**Berry carotenoids at harvest in unirrigated versus irrigated Tocai Friulano grapevines**

Tocai Friulano grapevines were grown in the field either with irrigation that kept stem water potential above −0.8 MPa or without irrigation during a prolonged drought, apart from a few rescue irrigations. Whole berries were sampled at commercial harvest, 93 days after flowering. Carotenoids, chlorophylls and tocopherols were measured by liquid chromatography with diode-array detection. Violaxanthin, antheraxanthin and zeaxanthin form the xanthophyll cycle, in which violaxanthin is converted to zeaxanthin under excess light as a photoprotective response.

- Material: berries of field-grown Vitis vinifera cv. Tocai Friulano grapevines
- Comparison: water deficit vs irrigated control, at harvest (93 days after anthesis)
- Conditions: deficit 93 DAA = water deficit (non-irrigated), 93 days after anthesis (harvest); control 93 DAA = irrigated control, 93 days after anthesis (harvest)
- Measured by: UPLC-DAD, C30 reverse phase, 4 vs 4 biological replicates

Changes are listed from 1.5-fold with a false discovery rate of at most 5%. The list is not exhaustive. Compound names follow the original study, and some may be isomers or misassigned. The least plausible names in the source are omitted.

Of 12 compounds tested, 1 was higher and 1 lower in “deficit 93 DAA” than in “control 93 DAA”.

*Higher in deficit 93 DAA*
Zeaxanthin: 1.6×.

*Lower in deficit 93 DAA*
Violaxanthin: 1.7×.

Zeaxanthin is higher and violaxanthin lower in the berries of water-stressed vines. These two compounds sit at opposite ends of the xanthophyll cycle, so this is consistent with a shift in the balance of that cycle.